**N-Acetylornithine**

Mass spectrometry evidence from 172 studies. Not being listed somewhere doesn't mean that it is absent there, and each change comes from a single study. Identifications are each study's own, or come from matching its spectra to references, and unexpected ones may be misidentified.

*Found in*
blood serum (Homo sapiens): 15 studies
feces (Mus musculus): 13 studies
feces (Homo sapiens): 11 studies
blood plasma (Homo sapiens): 10 studies
blood serum (Mus musculus): 6 studies
colon contents (Mus musculus): 5 studies
cecal contents (Gallus gallus): 4 studies
liver (Mus musculus): 4 studies
blood plasma (Bos taurus): 3 studies
saliva (Homo sapiens): 3 studies
blood (Homo sapiens): 3 studies
red blood cells (Homo sapiens): 3 studies
cecal contents (Mus musculus): 3 studies
blood plasma (Mus musculus): 3 studies
blood serum (Sus scrofa): 3 studies
mycelium (Aspergillus fumigatus): 2 studies
cultured cells (Bacillus siamensis): 2 studies
feces (Bos taurus): 2 studies
rumen fluid (Bos taurus): 2 studies
blood serum (Capra hircus): 2 studies
urine (Homo sapiens): 2 studies
intestinal contents (Mus musculus): 2 studies
blood serum (Ovis aries): 2 studies
blood serum (Rattus norvegicus): 2 studies
blood plasma (Rattus norvegicus): 2 studies
cultured cells (Schizosaccharomyces pombe): 2 studies
blood plasma (Sus scrofa): 2 studies
mycelium (Verticillium dahliae): 2 studies
intestinal contents (Acrossocheilus fasciatus): 1 study
shoot (Arabidopsis thaliana): 1 study
cultured cells (Bacteria): 1 study
Malpighian tubules (Bombyx mori): 1 study
lung (Bos grunniens): 1 study
rumen fluid (Bos grunniens): 1 study
liver (Bos taurus): 1 study
rectal contents (Bos taurus): 1 study
blood serum (Bos taurus): 1 study
cultured cells (Brevibacterium epidermidis): 1 study
blood plasma (Capra hircus): 1 study
feces (Capra hircus): 1 study
ovary (Capra hircus): 1 study
feces (Cervus elaphus): 1 study
cultured cells (Chlamydomonas reinhardtii): 1 study
cultured cells (Chromochloris zofingiensis): 1 study
needle (Cryptomeria fortunei): 1 study
mycelium (Cytospora chrysosperma): 1 study
biofilm (Enterococcus faecalis): 1 study
cultured cells (Escherichia coli): 1 study
blood plasma (Gallus gallus): 1 study
blood plasma (Gallus gallus with Mycoplasma synoviae): 1 study
intestinal contents (Gallus gallus): 1 study
cecum (Gallus gallus): 1 study
colorectal tumor (Homo sapiens): 1 study
cerebrospinal fluid (Homo sapiens): 1 study
ascending aorta (Homo sapiens): 1 study
OVCAR-8 cells (Homo sapiens): 1 study
786-O cells (Homo sapiens): 1 study
cultured cells (Klebsiella pneumoniae): 1 study
axenic amastigotes (Leishmania lainsoni): 1 study
blood plasma (Macaca mulatta with Plasmodium coatneyi): 1 study
blood plasma (Macaca mulatta with Plasmodium knowlesi): 1 study
intestinal contents (Micropterus salmoides): 1 study
duodenal contents (Mus musculus): 1 study
jejunal contents (Mus musculus): 1 study
ileal contents (Mus musculus): 1 study
lung (Mus musculus with Aspergillus fumigatus): 1 study
skin (Mus musculus): 1 study
blood (Mus musculus): 1 study
dorsal skin (Mus musculus): 1 study
feces (Mus musculus with Chlamydia muridarum): 1 study
heart left ventricle (Mus musculus): 1 study
colon (Mus musculus): 1 study
heart (Mus musculus): 1 study
intestine (Mus musculus): 1 study
bone marrow stromal cells (Mus musculus): 1 study
cultured cells (Nostoc sp.): 1 study
blood plasma (Ovis aries): 1 study
rumen contents (Ovis aries): 1 study
feces (Panthera tigris altaica): 1 study
hepatopancreas (Penaeus vannamei): 1 study
mycelium (Penicillium italicum): 1 study
cultured cells (Proteus mirabilis): 1 study
feces (Rattus norvegicus): 1 study
urine (Rattus norvegicus): 1 study
cultured cells (Salmonella enterica): 1 study
cultured cells (Staphylococcus aureus): 1 study
cultured cells (Streptomyces clavuligerus): 1 study
cultured cells (Streptomyces coelicolor): 1 study
cultured cells (Sulfitobacter sp.): 1 study
feces (Sus scrofa): 1 study
colon contents (Sus scrofa): 1 study
jejunal contents (Sus scrofa): 1 study
feces (Taeniopygia guttata): 1 study
bloodstream form (Trypanosoma brucei): 1 study
leaf (Zea mays): 1 study
compost (microbial community): 1 study
aerobic granular sludge (microbial community): 1 study
compost (microbial community with Agaricus bisporus): 1 study
rhizosphere (microbial community with Nicotiana tabacum): 1 study

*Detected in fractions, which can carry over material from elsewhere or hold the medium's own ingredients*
cultured cells, culture medium (Enterococcus faecalis): 1 study
cultured cells, culture medium (Enterococcus faecium): 1 study
HCE-T cells, culture medium (Homo sapiens): 1 study
red blood cells, erythrocytes (Homo sapiens): 1 study
bone marrow, blood plasma (Macaca mulatta with Plasmodium knowlesi): 1 study
cultured cells, culture medium (Saccharomyces cerevisiae): 1 study
cultured cells, culture medium (Saccharomyces cerevisiae with Weissella confusa): 1 study
cultured cells, culture medium (Staphylococcus aureus): 1 study
cultured cells, culture medium (Staphylococcus epidermidis): 1 study
cultured cells, culture medium (Streptomyces sp. HU2014): 1 study
cultured cells, culture medium (Weissella confusa): 1 study
gut microbiome culture, culture medium (microbial community): 1 study
biological soil crust, soil water (microbial community): 1 study

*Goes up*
axenic amastigotes vs promastigotes, both in exponential phase, in axenic amastigotes of Leishmania lainsoni EGFP clone vs promastigotes of Leishmania lainsoni EGFP clone: 22-fold (n=4)
spontaneously hypertensive rats vs Wistar-Kyoto rats, in blood plasma of 40-week-old rats: 2.6-fold (n=6)
chronic kidney disease vs healthy, in human serum: 3.7-fold (n=9)
heat stress vs normal control, in blood serum of dairy goats: 1.6-fold (n=6)
500 µM eflornithine (1 h) vs untreated, in cultured bloodstream-form Trypanosoma brucei strain 427 cells: 2.1-fold (n=3)
500 µM eflornithine (24 h) vs untreated, in cultured bloodstream-form Trypanosoma brucei strain 427 cells: 4.8-fold (n=3)
saline-alkali stress (pH 8.5, 0.5% NaCl) vs normal medium, in colonies of Bacillus siamensis BT-9-1 grown on YM agar: 4.9-fold (n=3)
day 6 stationary phase vs exponential growth, control, in Saccharomyces cerevisiae cells expressing analog-sensitive PKA: 56-fold (n=4)
Sphingomonas paucimobilis-conditioned vs uninoculated LB medium, in LB broth culture supernatant for Sphingomonas paucimobilis: 1.8-fold (n=3)
strain KPC2 vs strain AJ218, both in RPMI 1640 medium, in cells of Klebsiella pneumoniae clinical isolate KPC2 vs cells of Klebsiella pneumoniae clinical isolate AJ218: 2.5-fold (n=6)
fumarate vs glucose as carbon source, in Escherichia coli K-12 cells grown in shake flasks: 1.5-fold (n=3)
succinate vs glucose as carbon source, in Escherichia coli K-12 cells grown in shake flasks: 1.6-fold (n=3)
oral live C. muridarum vs SPG control, day 7, in feces of female C57BL/6J mice: 2.5-fold (n=6)
live vs heat-inactivated oral C. muridarum, day 7, in feces of female C57BL/6J mice: 2.1-fold (n=6)
high altitude (4250 m) vs low altitude (2960 m) population, in liver of adult male wild toad-headed lizards (Phrynocephalus vlangalii): 2.5-fold (n=10)
2 months old vs newborn, in ovaries of female Jining Gray goats: 1.9-fold (n=5)
4 months old vs 2 months old, in ovaries of female Jining Gray goats: 1.6-fold (n=5)
stationary phase vs exponential phase, promastigotes, in promastigotes of Leishmania lainsoni EGFP clone: 3.7-fold (n=4)
mto1 mutant vs wild type, in aerial parts of 18-day-old Arabidopsis thaliana Col-0 seedlings grown on MS agar with 1% sucrose: 1.9-fold (n=13)

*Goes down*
potassium antimonyl tartrate (48 h) vs untreated exponential phase, axenic amastigotes, in axenic amastigotes of Leishmania lainsoni EGFP clone: 3.9-fold (n=4)
critical vs asymptomatic COVID-19, in serum of adult COVID-19 patients without major comorbidities: 7.2-fold (n=5)
fatal vs asymptomatic COVID-19, in serum of adult COVID-19 patients without major comorbidities: 3-fold (n=16)
liver cirrhosis vs healthy, in human blood serum: 2-fold (n=26)
5% NaCl vs no added NaCl, in Brevibacterium epidermidis TRM83610 cells grown 6 days in fermentation medium: 2.4-fold (n=3)
10% NaCl vs no added NaCl, in Brevibacterium epidermidis TRM83610 cells grown 6 days in fermentation medium: 2.9-fold (n=3)
15% NaCl vs no added NaCl, in Brevibacterium epidermidis TRM83610 cells grown 6 days in fermentation medium: 4-fold (n=3)
12 h after re-feeding vs day 6 stationary phase, control, in Saccharomyces cerevisiae cells expressing analog-sensitive PKA: 58-fold (n=4)
human serum vs RPMI medium, in Staphylococcus aureus strain BPH2900 cells: 1.9-fold (n=6)
human serum vs RPMI medium, in Staphylococcus aureus strain BPH2947 cells: 3.6-fold (n=6)
pooled human serum (2 h) vs RPMI 1640 medium, strain KPC2, in cells of Klebsiella pneumoniae clinical isolate KPC2: 2.7-fold (n=6)
stationary phase (1 d) vs exponential phase, on glucose, in Escherichia coli K-12 cells grown in shake flasks: 17-fold (n=3)
stationary phase (3 d) vs exponential phase, on glucose, in Escherichia coli K-12 cells grown in shake flasks: 9.6-fold (n=3)
non-absorbable antibiotics vs saline, both after total lung irradiation, in feces of mice: 1.9-fold (n=6)
myocardial ischemia-reperfusion (infarct border zone) vs sham, in left ventricular myocardium of male C57BL/6J mice: 17-fold (n=8)
potassium antimonyl tartrate (48 h) vs untreated exponential phase, promastigotes, in promastigotes of Leishmania lainsoni EGFP clone: 2.5-fold (n=3)

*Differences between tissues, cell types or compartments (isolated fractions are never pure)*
colonic vs duodenal contents, control mice, in Mus musculus: 5.3-fold lower (n=6)
liver vs dorsal skin, both after ethanol alone, in Mus musculus: 1.7-fold lower (n=3)